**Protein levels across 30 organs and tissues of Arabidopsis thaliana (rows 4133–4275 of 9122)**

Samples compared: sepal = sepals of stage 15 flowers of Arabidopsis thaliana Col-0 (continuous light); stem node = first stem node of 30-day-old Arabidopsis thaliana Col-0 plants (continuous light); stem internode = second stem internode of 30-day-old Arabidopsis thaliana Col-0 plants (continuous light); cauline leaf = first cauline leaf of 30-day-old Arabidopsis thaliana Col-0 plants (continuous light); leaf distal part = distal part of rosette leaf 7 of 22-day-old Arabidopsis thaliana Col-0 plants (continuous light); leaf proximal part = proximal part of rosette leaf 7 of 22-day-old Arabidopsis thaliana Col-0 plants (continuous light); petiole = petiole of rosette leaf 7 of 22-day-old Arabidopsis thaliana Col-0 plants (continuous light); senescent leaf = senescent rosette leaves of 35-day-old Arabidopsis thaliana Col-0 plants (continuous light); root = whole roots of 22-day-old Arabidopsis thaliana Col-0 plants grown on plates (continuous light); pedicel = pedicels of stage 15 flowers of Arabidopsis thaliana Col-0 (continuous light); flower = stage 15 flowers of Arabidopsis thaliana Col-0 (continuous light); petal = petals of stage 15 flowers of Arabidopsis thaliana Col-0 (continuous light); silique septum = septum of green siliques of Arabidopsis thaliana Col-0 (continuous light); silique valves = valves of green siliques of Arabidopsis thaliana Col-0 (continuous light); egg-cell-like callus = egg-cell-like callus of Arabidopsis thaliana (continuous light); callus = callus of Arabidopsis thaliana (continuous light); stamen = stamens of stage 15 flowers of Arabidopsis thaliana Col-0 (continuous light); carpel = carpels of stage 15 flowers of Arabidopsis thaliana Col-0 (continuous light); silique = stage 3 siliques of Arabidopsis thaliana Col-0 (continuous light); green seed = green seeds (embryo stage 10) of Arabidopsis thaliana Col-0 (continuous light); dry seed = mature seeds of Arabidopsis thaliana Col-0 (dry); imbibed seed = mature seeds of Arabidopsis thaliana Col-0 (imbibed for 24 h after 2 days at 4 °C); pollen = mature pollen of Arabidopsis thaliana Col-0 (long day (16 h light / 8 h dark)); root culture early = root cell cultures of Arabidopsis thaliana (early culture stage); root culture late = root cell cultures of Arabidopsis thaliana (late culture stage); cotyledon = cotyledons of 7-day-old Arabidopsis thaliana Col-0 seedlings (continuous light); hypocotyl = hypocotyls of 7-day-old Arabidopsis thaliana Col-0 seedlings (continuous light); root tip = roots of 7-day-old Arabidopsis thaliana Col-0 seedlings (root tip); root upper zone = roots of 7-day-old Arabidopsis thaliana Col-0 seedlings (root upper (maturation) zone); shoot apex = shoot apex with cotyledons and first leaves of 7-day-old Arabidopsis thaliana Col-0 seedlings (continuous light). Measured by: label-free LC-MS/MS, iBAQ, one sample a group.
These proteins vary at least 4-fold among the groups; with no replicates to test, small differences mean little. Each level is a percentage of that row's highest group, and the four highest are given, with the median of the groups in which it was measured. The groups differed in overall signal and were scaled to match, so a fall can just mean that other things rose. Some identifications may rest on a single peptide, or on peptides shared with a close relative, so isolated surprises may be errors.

Symbol,Accession,Description,Levels
DJA6,Q9SJZ7,"Chaperone protein dnaJ A6, chloroplastic","cotyledon (100), shoot apex (67), cauline leaf (58), leaf distal part (51), median of 30 (15)"
BSK1,Q944A7,Serine/threonine-protein kinase BSK1,"silique valves (100), cauline leaf (90), stem node (69), stem internode (62), median of 30 (37)"
YSL7,Q9SHY2,Probable metal-nicotianamine transporter YSL7,"pollen (100), stamen (46), flower (11), petal (10), median of 24 (<1)"
At1g10510,AT1G10510,Emb2004,"cotyledon (100), shoot apex (88), leaf distal part (82), leaf proximal part (72), median of 30 (24)"
At1g29980,AT1G29980,Uncharacterized protein T1P2.9,"callus (100), dry seed (56), imbibed seed (53), green seed (49), median of 30 (16)"
NMAT2,Q9FJR9,"Nuclear intron maturase 2, mitochondrial","leaf proximal part (100), cauline leaf (90), shoot apex (26), sepal (22), median of 29 (2)"
JAL8,F4IB94,Jacalin-related lectin 8,"root tip (100), root (54), root upper zone (30), callus (1), median of 18 (<1)"
LFG3,Q9ZQX7,Protein LIFEGUARD 3,"imbibed seed (100), dry seed (29), silique septum (<1), shoot apex (<1), median of 5 (<1)"
IRX10,Q9FZJ1,"Probable beta-1,4-xylosyltransferase IRX10","stem internode (100), stem node (73), pedicel (10), silique septum (10), median of 28 (5)"
NUDT2,Q94B74,Nudix hydrolase 2,"pollen (100), silique septum (43), leaf proximal part (42), cauline leaf (36), median of 30 (13)"
PAF2,O23712,Proteasome subunit alpha type-1-B,"egg-cell-like callus (100), pollen (76), root culture early (59), callus (58), median of 30 (44)"
At5g11240,AT5G11240,Uncharacterized protein At5g11240,"root culture early (100), callus (53), root upper zone (37), root culture late (37), median of 30 (6)"
RPP2D,Q9LXM8,Large ribosomal subunit protein P2w,"root tip (100), root upper zone (89), root (50), pollen (48), median of 24 (13)"
At4g30310,AT4G30310,FGGY carbohydrate kinase domain-containing protein,"cauline leaf (100), leaf proximal part (88), pollen (75), leaf distal part (73), median of 30 (40)"
SE,Q9ZVD0,Serrate RNA effector molecule,"egg-cell-like callus (100), root culture early (78), root culture late (77), callus (72), median of 30 (36)"
QRT3,O49432,Polygalacturonase QRT3,"pollen (100), stamen (67), green seed (60), imbibed seed (48), median of 30 (2)"
LIL3.1,Q9SYX1,"Light-harvesting complex-like protein 3 isotype 1, chloroplastic","leaf distal part (100), cotyledon (97), leaf proximal part (93), shoot apex (75), median of 27 (10)"
PAE5,Q9SR22,Pectin acetylesterase 5,"silique valves (100), stem node (92), senescent leaf (81), stem internode (49), median of 30 (16)"
At1g76810,AT1G76810,Translation initiation factor IF-2 like protein,"pollen (100), root culture early (86), egg-cell-like callus (74), cotyledon (63), median of 30 (38)"
AGD12,Q9FVJ3,ADP-ribosylation factor GTPase-activating protein AGD12,"pollen (100), senescent leaf (34), imbibed seed (31), silique valves (29), median of 30 (15)"
At2g14835,AT2G14835,Expressed protein,"pollen (100), stamen (43), carpel (32), petal (31), median of 30 (17)"
At4g23760,AT4G23760,CHCH domain-containing protein,"pollen (100), dry seed (56), silique septum (39), pedicel (29), median of 30 (14)"
At1g06010,AT1G06010,Basic leucine zipper/W2 domain protein,"dry seed (100), imbibed seed (32), pollen (23), green seed (12), median of 27 (4)"
STY17,Q8RWL6,Serine/threonine-protein kinase STY17,"pollen (100), imbibed seed (50), dry seed (40), green seed (40), median of 30 (16)"
IF3-4,Q94B52,"Translation initiation factor IF3-4, chloroplastic","leaf proximal part (100), cotyledon (99), cauline leaf (69), pedicel (62), median of 30 (16)"
GER2,Q9LMU0,Putative GDP-L-fucose synthase 2,"leaf proximal part (100), root tip (81), imbibed seed (69), stem internode (69), median of 30 (42)"
At5g10780,AT5G10780,ER membrane protein complex subunit 4,"pollen (100), root upper zone (81), root tip (59), root (58), median of 30 (35)"
JMJ30,Q8RWR1,Lysine-specific demethylase JMJ30,"petal (100), green seed (96), pedicel (78), imbibed seed (78), median of 30 (41)"
CAR6,Q9S764,Protein C2-DOMAIN ABA-RELATED 6,"dry seed (100), imbibed seed (75), egg-cell-like callus (17), senescent leaf (12), median of 25 (2)"
AT4G23820,AT4G23820,,"cauline leaf (100), leaf proximal part (95), leaf distal part (86), petal (74), median of 30 (21)"
LTPG11,Q9ZQI8,Non-specific lipid transfer protein GPI-anchored 11,"hypocotyl (100), stem node (80), callus (71), root upper zone (60), median of 27 (8)"
PTAC5,A1A6M1,"Protein disulfide isomerase pTAC5, chloroplastic","cotyledon (100), cauline leaf (82), leaf distal part (82), leaf proximal part (74), median of 30 (17)"
At4g11810,Q9T050,SPX domain-containing membrane protein At4g11810,"pollen (100), stamen (21), imbibed seed (17), petal (4), median of 28 (<1)"
At1g56700,AT1G56700,"Peptidase C15, pyroglutamyl peptidase I-like protein","root culture late (100), petal (78), root (72), stamen (61), median of 30 (27)"
MORF5,Q9C7Y2,"Multiple organellar RNA editing factor 5, chloroplastic/mitochondrial","cotyledon (100), egg-cell-like callus (78), leaf distal part (69), root culture early (55), median of 30 (19)"
SUMO2,Q9FLP6,Small ubiquitin-related modifier 2,"root culture early (100), root culture late (96), green seed (83), silique septum (60), median of 30 (28)"
ABCC4,Q7DM58,ABC transporter C family member 4,"silique valves (100), silique septum (71), egg-cell-like callus (24), sepal (24), median of 30 (9)"
MBS2,Q9FFD8,Protein METHYLENE BLUE SENSITIVITY 2,"petiole (100), carpel (83), green seed (68), silique (64), median of 30 (22)"
At3g50390,AT3G50390,At3g50390,"leaf proximal part (100), petiole (68), shoot apex (61), cauline leaf (55), median of 25 (5)"
GGCT2;3,Q84QC1,Gamma-glutamylcyclotransferase 2-3,"silique valves (100), petiole (87), cotyledon (86), sepal (83), median of 30 (41)"
DIR1,Q8W453,Putative lipid-transfer protein DIR1,"sepal (100), petal (80), pedicel (79), silique (59), median of 21 (12)"
At1g43630,AT1G43630,Plant/protein (DUF793),"pollen (100), stamen (16), petal (3), flower (2), median of 28 (<1)"
At5g22140,AT5G22140,FAD/NAD(P)-binding oxidoreductase family protein,"root tip (100), root upper zone (61), root (58), root culture early (18), median of 29 (3)"
MSI2,O22468,WD-40 repeat-containing protein MSI2,"egg-cell-like callus (100), root culture early (99), root culture late (97), callus (93), median of 30 (27)"
WEL1,Q9SZB6,Protein WEAK CHLOROPLAST MOVEMENT UNDER BLUE LIGHT-like 1,"pollen (100), stamen (8), flower (2), petal (2), median of 26 (<1)"
SCPL45,Q93Y09,Serine carboxypeptidase-like 45,"callus (100), egg-cell-like callus (88), root culture late (87), dry seed (75), median of 30 (16)"
At1g73180,AT1G73180,Eukaryotic translation initiation factor 2A,"pollen (100), root culture early (54), root tip (53), cotyledon (45), median of 30 (27)"
BRIX1-2,Q9C928,Ribosome biogenesis protein BRX1 homolog 2,"root culture early (100), root culture late (67), green seed (35), callus (26), median of 30 (5)"
XK1,Q8L794,D-ribulose kinase,"leaf proximal part (100), senescent leaf (75), cauline leaf (65), cotyledon (48), median of 30 (6)"
FKBP20-2,Q0WRJ7,"Peptidyl-prolyl cis-trans isomerase FKBP20-2, chloroplastic","cauline leaf (100), cotyledon (99), shoot apex (74), leaf proximal part (73), median of 30 (15)"
PHT1-1,Q8VYM2,Inorganic phosphate transporter 1-1,"root upper zone (100), root (83), root tip (65), egg-cell-like callus (14), median of 26 (<1)"
AATP2,P92935,"ADP,ATP carrier protein 2, chloroplastic","green seed (100), root (58), root culture late (57), root upper zone (54), median of 30 (25)"
TRX9,Q9C9Y6,Thioredoxin H9,"pollen (100), stamen (66), egg-cell-like callus (66), petal (33), median of 30 (16)"
RPS3C,Q9FJA6,Small ribosomal subunit protein uS3x,"root culture early (100), root tip (83), root upper zone (80), imbibed seed (76), median of 30 (41)"
UGT89A2,Q9LZD8,UDP-glycosyltransferase 89A2,"silique valves (100), silique septum (62), senescent leaf (55), cauline leaf (49), median of 30 (7)"
NRPB8A,O81097,DNA-directed RNA polymerases II and V subunit 8A,"root culture early (100), egg-cell-like callus (82), root culture late (55), shoot apex (33), median of 30 (15)"
FPGS1,F4K2A1,Folylpolyglutamate synthase,"egg-cell-like callus (100), pollen (94), stem node (62), stem internode (59), median of 30 (33)"
AT5G08580,AT5G08580,,"green seed (100), pollen (63), imbibed seed (46), petal (46), median of 30 (26)"
BGAL5,Q9MAJ7,Beta-galactosidase 5,"green seed (100), stem internode (81), stem node (60), silique (59), median of 30 (10)"
IQD28,Q8GZ87,Protein IQ-DOMAIN 28,"stem internode (100), stem node (98), silique valves (36), silique septum (34), median of 30 (16)"
GAUT13,Q0WV13,Probable galacturonosyltransferase 13,"pedicel (100), carpel (36), pollen (30), silique (20), median of 30 (6)"
HMT3,Q8LAX0,Homocysteine S-methyltransferase 3,"dry seed (100), imbibed seed (88), stamen (43), stem node (25), median of 26 (2)"
PNSL2,Q9XI73,"Photosynthetic NDH subunit of lumenal location 2, chloroplastic","cotyledon (100), leaf distal part (70), leaf proximal part (67), cauline leaf (66), median of 23 (8)"
At2g42710,AT2G42710,Uncharacterized protein At2g42710,"root tip (100), root culture early (93), root upper zone (79), callus (63), median of 30 (26)"
At3g22750,AT3G22750,non-specific serine/threonine protein kinase,"pollen (100), stamen (15), flower (3), stem node (2), median of 27 (<1)"
At2g24860,AT2G24860,At2g24860/F27C12.22,"leaf proximal part (100), cauline leaf (69), cotyledon (69), petiole (52), median of 21 (10)"
AT1G25260,AT1G25260,,"root culture early (100), root culture late (88), egg-cell-like callus (38), root tip (31), median of 30 (9)"
At3g07570,Q0WRW8,Cytochrome b561 and DOMON domain-containing protein At3g07570,"silique septum (100), dry seed (73), root upper zone (63), green seed (47), median of 30 (17)"
RLK902,Q9LVI6,Probable inactive receptor kinase RLK902,"root culture early (100), green seed (85), carpel (71), silique (58), median of 30 (23)"
AT3G61540,AT3G61540,,"senescent leaf (100), imbibed seed (59), cauline leaf (56), dry seed (50), median of 30 (34)"
PER47,Q9SZB9,Peroxidase 47,"cauline leaf (100), cotyledon (56), sepal (46), silique valves (46), median of 29 (18)"
At2g35820,AT2G35820,Uncharacterized protein At2g35820,"dry seed (100), sepal (80), cauline leaf (78), pedicel (75), median of 30 (37)"
VAMP725,O48850,Vesicle-associated membrane protein 725,"pollen (100), stamen (17), flower (4), petal (3), median of 14 (<1)"
MOS11,Q9LZ08,Protein MODIFIER OF SNC1 11,"root culture early (100), callus (91), carpel (83), root culture late (83), median of 30 (38)"
PPR336,Q8LE47,Small ribosomal subunit protein mS86 (rPPR1),"root culture early (100), root culture late (60), egg-cell-like callus (54), root tip (34), median of 30 (7)"
At1g33780,AT1G33780,"Electron transporter, putative (DUF179)","silique valves (100), cotyledon (31), root culture late (24), leaf proximal part (18), median of 30 (12)"
CURT1D,Q8LDD3,"Protein CURVATURE THYLAKOID 1D, chloroplastic","dry seed (100), cotyledon (52), green seed (48), leaf distal part (45), median of 30 (25)"
ACA4,O22218,"Calcium-transporting ATPase 4, plasma membrane-type","leaf proximal part (100), cotyledon (83), cauline leaf (72), leaf distal part (66), median of 30 (10)"
PPD2,Q8VY52,"PsbP domain-containing protein 2, chloroplastic","cauline leaf (100), leaf distal part (93), silique valves (92), cotyledon (90), median of 26 (17)"
VHA-G2,O82629,V-type proton ATPase subunit G2,"stem node (100), pedicel (85), stamen (84), silique septum (81), median of 30 (34)"
ASE1,Q9SI61,"Amidophosphoribosyltransferase 1, chloroplastic","egg-cell-like callus (100), callus (77), root culture early (60), root culture late (35), median of 26 (12)"
At5g05960,AT5G05960,AT5G05960 protein,"stem internode (100), stem node (58), pedicel (50), leaf proximal part (32), median of 27 (3)"
At5g55410,AT5G55410,(thale cress) hypothetical protein,"dry seed (100), green seed (74), imbibed seed (41), silique septum (4), median of 16 (<1)"
TIC100,Q8LPR8,Protein TIC 100,"cotyledon (100), leaf proximal part (82), shoot apex (81), cauline leaf (78), median of 30 (25)"
At1g61730,Q9SYA9,Probable transcription factor At1g61730,"callus (100), senescent leaf (89), root culture late (83), root culture early (70), median of 30 (38)"
At3g59020,F4J738,Importin beta-like SAD2 homolog,"root culture early (100), root culture late (61), petiole (52), leaf distal part (49), median of 30 (34)"
At5g05210,AT5G05210,AT5g05210/K2A11_8,"root culture early (100), root culture late (50), root upper zone (32), root tip (26), median of 29 (7)"
LTP13,A8MQA2,Non-specific lipid-transfer protein 13,"pollen (100), stamen (3), cotyledon (2), stem internode (<1), median of 6 (<1)"
GALAK,Q8VYG2,Galacturonokinase,"cotyledon (100), pollen (81), leaf distal part (45), stem internode (33), median of 30 (13)"
FC2,O04921,"Ferrochelatase-2, chloroplastic","cotyledon (100), shoot apex (58), leaf distal part (53), cauline leaf (52), median of 30 (11)"
At5g58800,Q9LUX9,Probable NAD(P)H dehydrogenase (quinone) FQR1-like 3,"silique valves (100), cauline leaf (76), senescent leaf (71), cotyledon (46), median of 30 (24)"
At1g19530,AT1G19530,DNA polymerase epsilon catalytic subunit A,"dry seed (100), imbibed seed (53), callus (23), root (13), median of 25 (<1)"
ABC1K3,Q9MA15,"Protein ACTIVITY OF BC1 COMPLEX KINASE 3, chloroplastic","silique valves (100), sepal (70), senescent leaf (54), silique septum (47), median of 30 (11)"
IPMS1,Q9LPR4,"2-isopropylmalate synthase 1, chloroplastic","cotyledon (100), shoot apex (76), leaf distal part (72), dry seed (65), median of 30 (30)"
At1g15125,AT1G15125,S-adenosyl-L-methionine-dependent methyltransferases superfamily protein,"senescent leaf (100), stem node (44), petiole (43), stem internode (29), median of 30 (2)"
BGAL9,Q9SCV3,Beta-galactosidase 9,"silique valves (100), senescent leaf (79), silique septum (69), cauline leaf (58), median of 30 (28)"
At1g67600,AT1G67600,Acid phosphatase/vanadium-dependent haloperoxidase-related protein,"imbibed seed (100), pollen (45), dry seed (35), egg-cell-like callus (15), median of 12 (5)"
At2g29290,Q9ZW13,Tropinone reductase homolog At2g29290,"cotyledon (100), leaf proximal part (36), shoot apex (27), leaf distal part (24), median of 13 (7)"
NRT3.1,Q9FGS5,High-affinity nitrate transporter 3.1,"root upper zone (100), root tip (95), root (37), leaf proximal part (26), median of 30 (3)"
DCI1,Q9FHR8,"Delta(3,5)-Delta(2,4)-dienoyl-CoA isomerase, peroxisomal","pollen (100), green seed (79), stamen (52), petal (50), median of 30 (25)"
LSG1-2,Q9SJF1,GTPase LSG1-2,"root culture early (100), leaf distal part (31), root culture late (27), root upper zone (24), median of 30 (8)"
AHL19,Q9SR17,AT-hook motif nuclear-localized protein 19,"callus (100), root culture late (98), root culture early (73), root upper zone (68), median of 21 (5)"
SYP71,Q9SF29,Syntaxin-71,"stem node (100), dry seed (97), silique valves (92), stem internode (91), median of 30 (40)"
P67,Q8GWE0,"Pentatricopeptide repeat-containing protein At4g16390, chloroplastic","shoot apex (100), cotyledon (99), leaf distal part (60), pedicel (36), median of 30 (7)"
CRRSP58,Q9FHD4,Cysteine-rich repeat secretory protein 58,"callus (100), root culture late (5), root tip (3), dry seed (2), median of 14 (<1)"
FAD7,P46310,"sn-2 acyl-lipid omega-3 desaturase (ferredoxin), chloroplastic","cotyledon (100), leaf distal part (82), shoot apex (73), pedicel (63), median of 30 (8)"
At5g15810,Q9LFU5,tRNA (guanine(26)-N(2))-dimethyltransferase 1,"root culture early (100), root culture late (31), egg-cell-like callus (29), root upper zone (27), median of 30 (9)"
At1g77520,AT1G77520,At1g77520,"root (100), green seed (33), root upper zone (20), silique septum (11), median of 28 (<1)"
SPL4,Q9S7A9,Squamosa promoter-binding-like protein 4,"pollen (100), stamen (15), flower (5), petal (3), median of 18 (<1)"
RABA4A,Q9FJN8,Ras-related protein RABA4a,"stem node (100), leaf proximal part (92), stem internode (90), petiole (88), median of 30 (55)"
TAT,Q9LVY1,Tyrosine aminotransferase,"leaf proximal part (100), sepal (87), petiole (80), cotyledon (78), median of 30 (39)"
LLG2,Q6NLF4,GPI-anchored protein LLG2,"pollen (100), stamen (20), flower (7), carpel (6), median of 10 (5)"
AT1G51805,AT1G51805,,"cauline leaf (100), silique valves (71), leaf proximal part (54), cotyledon (53), median of 29 (5)"
ABCF3,Q8H0V6,ABC transporter F family member 3,"root culture early (100), pollen (82), root tip (76), egg-cell-like callus (68), median of 30 (43)"
PAL3,P45725,Phenylalanine ammonia-lyase 3,"cotyledon (100), shoot apex (60), silique septum (36), cauline leaf (32), median of 30 (4)"
CXE20,Q9LVB8,Carboxylesterase 20,"callus (100), root tip (23), root upper zone (15), egg-cell-like callus (11), median of 30 (3)"
LECRK55,Q96285,L-type lectin-domain containing receptor kinase V.5,"shoot apex (100), cotyledon (71), stem internode (31), pollen (10), median of 28 (2)"
PLDBETA1,P93733,Phospholipase D beta 1,"pollen (100), stamen (21), senescent leaf (10), stem node (9), median of 30 (5)"
CAR1,Q9FHP6,Protein C2-DOMAIN ABA-RELATED 1,"root culture early (100), root culture late (83), callus (59), root tip (26), median of 27 (3)"
At4g32605,AT4G32605,AT4G32605 protein,"egg-cell-like callus (100), root culture early (93), root culture late (90), callus (68), median of 30 (21)"
GSTF3,Q9SLM6,Glutathione S-transferase F3,"dry seed (100), imbibed seed (29), root culture late (12), senescent leaf (5), median of 13 (2)"
AIR3,Q9ZSP5,Subtilisin-like protease SBT5.3,"senescent leaf (100), sepal (85), stamen (84), cauline leaf (71), median of 30 (7)"
DEK4,F4K4Y5,DEK domain-containing chromatin-associated protein 4,"dry seed (100), green seed (79), callus (75), imbibed seed (75), median of 30 (34)"
OEP7,Q9SVC4,Outer envelope membrane protein 7,"imbibed seed (100), dry seed (88), pollen (77), silique septum (52), median of 30 (26)"
VPS33,Q94KJ7,Vacuolar protein-sorting-associated protein 33 homolog,"petal (100), stamen (68), stem internode (44), petiole (41), median of 30 (18)"
FTSH4,O80983,"ATP-dependent zinc metalloprotease FTSH 4, mitochondrial","pollen (100), leaf proximal part (99), root culture early (82), senescent leaf (71), median of 30 (40)"
PRR1,Q9FVQ6,Pinoresinol reductase 1,"stem node (100), stem internode (95), egg-cell-like callus (62), root culture late (54), median of 28 (4)"
RER1A,O48670,Protein RER1A,"pollen (100), dry seed (20), egg-cell-like callus (14), pedicel (13), median of 30 (8)"
OMA1,Q9FLI5,Mitochondrial metalloendopeptidase OMA1,"dry seed (100), imbibed seed (72), pollen (44), egg-cell-like callus (34), median of 30 (14)"
At1g66235,AT1G66235,No-apical-meristem-associated carboxy-terminal domain protein,"pedicel (100), silique valves (23), flower (3), sepal (<1), median of 8 (<1)"
SYP125,Q9SXB0,Syntaxin-125,"pollen (100), stamen (9), flower (3), petal (1), median of 20 (<1)"
GLC,O80816,Acyltransferase GLAUCE,"pedicel (100), carpel (80), flower (76), petal (71), median of 30 (2)"
DEGP9,Q9FL12,Protease Do-like 9,"root culture early (100), root culture late (48), callus (47), root tip (35), median of 30 (15)"
RPP5,F4JNB7,Disease resistance protein RPP5,"dry seed (100), leaf proximal part (10), cauline leaf (7), leaf distal part (7), median of 30 (1)"
At3g62310,Q9LZQ9,Probable pre-mRNA-splicing factor ATP-dependent RNA helicase DEAH2,"egg-cell-like callus (100), root culture early (97), root culture late (75), root tip (55), median of 30 (31)"
RH21,P93008,DEAD-box ATP-dependent RNA helicase 21,"egg-cell-like callus (100), callus (55), root culture late (49), root culture early (44), median of 30 (26)"
TOPP2,P48482,Serine/threonine-protein phosphatase PP1 isozyme 2,"pollen (100), egg-cell-like callus (52), root (45), callus (43), median of 30 (30)"
At4g33400,AT4G33400,Dem-like protein,"egg-cell-like callus (100), root culture early (62), carpel (35), pollen (34), median of 30 (12)"
ARASP2,O23053,"Probable membrane metalloprotease ARASP2, chloroplastic","leaf proximal part (100), cotyledon (61), leaf distal part (52), shoot apex (39), median of 30 (9)"
ROPGEF9,Q9SVQ3,Rop guanine nucleotide exchange factor 9,"pollen (100), stamen (16), green seed (2), flower (2), median of 30 (<1)"
CRY2,Q96524,Cryptochrome-2,"stem node (100), cauline leaf (15), cotyledon (12), shoot apex (9), median of 30 (3)"
CEP2,Q9STL4,KDEL-tailed cysteine endopeptidase CEP2,"root upper zone (100), root (92), root tip (85), petal (68), median of 29 (<1)"
RER2,Q9C9Z3,"Protein RETICULATA-RELATED 2, chloroplastic","pollen (100), root upper zone (85), egg-cell-like callus (75), silique septum (74), median of 30 (39)"